# Metabolites identified in giant panda (Ailuropoda melanoleuca) milk during early lactation

Milk was collected serially from captive giant panda mothers over roughly the first eight weeks after birth and profiled by untargeted hydrophilic-interaction LC-MS. Panda cubs are born very immature, so milk must supply nutrients, protective factors and signals for gut development in the first weeks. The compounds listed were identified across the whole series of samples, without quantities.

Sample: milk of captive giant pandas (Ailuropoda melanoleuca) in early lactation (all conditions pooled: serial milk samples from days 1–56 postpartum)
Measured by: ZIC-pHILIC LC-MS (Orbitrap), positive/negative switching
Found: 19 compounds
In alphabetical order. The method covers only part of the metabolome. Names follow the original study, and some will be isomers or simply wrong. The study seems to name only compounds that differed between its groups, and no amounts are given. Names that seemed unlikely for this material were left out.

6'-Sialyllactose
Betaine
Capric acid
Caprylic acid
CAR 3:0
CAR 4:0
Deoxycarnitine
FA 14:1
FA 20:1
FA 20:3
Fucosylisoglobotriose
Glycerophosphocholine
Glycerophosphoethanolamine
Isoglobotriose
Lauric acid
Linoleic acid
LPC 18:0
SM 18:1;O2/24:1
Succinic acid

Milk oligosaccharides typical of bears appear, including isoglobotriose and its fucosylated form alongside 6'-sialyllactose. Medium-chain fatty acids (capric, caprylic, lauric) and short-chain acylcarnitines sit next to choline-containing lipid metabolites such as glycerophosphocholine, a lysophosphatidylcholine and a sphingomyelin. Identifications rest mostly on accurate mass, so isomers cannot always be told apart.